## PE 16:1_22:6

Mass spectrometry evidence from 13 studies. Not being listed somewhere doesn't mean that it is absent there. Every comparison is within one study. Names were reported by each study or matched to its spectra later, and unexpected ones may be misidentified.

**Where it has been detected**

- liver (Mus musculus) | 4 studies
- heart (Mus musculus) | 2 studies
- skeletal muscle (Mus musculus) | 1 study
- inguinal white adipose tissue (Mus musculus) | 1 study
- tear fluid (Mus musculus) | 1 study
- colon (Mus musculus) | 1 study
- milk (Mus musculus) | 1 study
- retina (Mus musculus) | 1 study
- alveolar macrophages (Mus musculus) | 1 study

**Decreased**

- two-hit HFpEF (high-fat diet + L-NAME) vs control — heart tissue of mice — 1.9-fold (n=3)